## Metabolites in midgut contents of slow-growing male large yellow croaker (positive-ion HILIC)

Slow-growing male large yellow croaker (Larimichthys crocea) were defined as the lightest males in a cage-cultured population. Their midgut contents, pooled from three fish per sample, were analysed by HILIC LC-MS in positive ion mode, which favours choline-containing lipids, amino acids, quaternary amines and acylcarnitines. Such contents combine feed residues, host secretions and the products of resident microbes.

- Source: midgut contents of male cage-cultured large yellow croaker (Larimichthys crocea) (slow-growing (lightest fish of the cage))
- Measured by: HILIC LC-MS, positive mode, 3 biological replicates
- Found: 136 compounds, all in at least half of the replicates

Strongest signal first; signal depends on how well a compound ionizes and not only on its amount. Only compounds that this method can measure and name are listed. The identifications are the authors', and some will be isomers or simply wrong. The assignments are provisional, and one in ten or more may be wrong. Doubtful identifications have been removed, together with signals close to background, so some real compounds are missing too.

rank	molecule
1	Hypoxanthine
2	LPC 16:0
3	Betaine
4	Nicotinamide
5	Creatine
6	LPC 18:0
7	ADMA
8	Glycerophosphocholine
9	Phenylalanine
10	Thymine
11	PC 16:0_18:2
12	Phosphocholine
13	Lysine
14	PC 16:0_22:6
15	N6,N6,N6-Trimethyllysine
16	Tyrosine
17	LPC 18:2
18	Threonine
19	LPC 18:1
20	Pyroglutamic acid
21	Carnitine
22	Adenosine
23	Methionine
24	PC 18:1_18:1
25	Choline
26	Glutamic acid
27	Histidine
28	Deoxyadenosine
29	Pro-Hyp
30	Pro-Leu
31	Trimethylamine N-oxide
32	CAR 2:0
33	SM 34:1;O2
34	PC 16:0_18:1
35	Leu-Pro
36	CAR 5:0
37	Isobutyrylcarnitine
38	Arginine
39	Phe-Ile
40	Gly-Lys
41	Creatinine
42	PC 18:0_18:1
43	Riboflavin
44	Glycerophosphoethanolamine
45	MG 16:0
46	Lys-Leu
47	Leu-Glu
48	CAR 16:0
49	Leu-Leu
50	Lys-Thr
51	3-Hydroxybutyrylcarnitine
52	Arg-Pro
53	Pro-Phe
54	Lys-Gln
55	Gly-Arg
56	1-Methylhistidine
57	MG 18:0
58	Serine
59	Phe-Val
60	CAR 18:1
61	Ala-Lys
62	Arg-Ala
63	Ile-Thr
64	CAR 3:0
65	Pro-Ala
66	Lys-Asn
67	Glucosamine 6-phosphate
68	PE 18:0_22:6
69	His-Leu
70	Pro-Pro
71	Tyr-Ile
72	Lys-Val
73	dAMP
74	Gly-Glu
75	PE 16:0_22:6
76	Ile-Gln
77	CAR 18:2
78	Asn-Lys
79	SM 18:1;O2/24:1
80	Ile-Arg
81	gamma-Glu-Glu
82	Ornithine
83	Asparagine
84	CAR 6:0
85	Gly-Hyp
86	Trimethylamine
87	N-Acetylglutamine
88	DG 18:1_18:2
89	Asp-Ile
90	Tyr-His
91	Glutamine
92	SM 18:1;O2/18:0
93	Palmitoylethanolamide
94	His-Thr
95	Phe-Gly
96	Indole-3-acetic acid
97	His-Glu
98	CAR 14:0
99	Val-Met
100	Glu-Ser
101	Tyr-Val
102	Glutarylcarnitine
103	Gln-Thr
104	Cholesterol
105	Arg-Thr
106	3-Hydroxyisovalerylcarnitine
107	Phe-Ala
108	Pro-Val
109	Ile-Ala
110	Guanine
111	Val-Val
112	Nicotinic acid
113	CAR 12:0
114	Val-Trp
115	Asn-Arg
116	Thiamine
117	His-Pro
118	Methionine sulfoxide
119	Tyr-Met
120	Urocanic acid
121	Lys-Ala
122	Gly-Thr
123	His-Trp
124	Thr-Met
125	Ser-Gln
126	Arg-Val
127	Anserine
128	CAR 8:0
129	N-Acetylalanine
130	Met-Gln
131	Ala-Thr
132	Gly-Met
133	Tyr-Phe
134	Glu-Thr
135	His-Ala
136	S-Adenosylmethionine

Hypoxanthine, a purine breakdown product, ranks first, and choline-related compounds are prominent: lysophosphatidylcholines, glycerophosphocholine, phosphocholine, betaine and choline itself, consistent with digestion of dietary and biliary phosphatidylcholine. Creatine, trimethylamine N-oxide and anserine are typical of muscle-derived marine feed.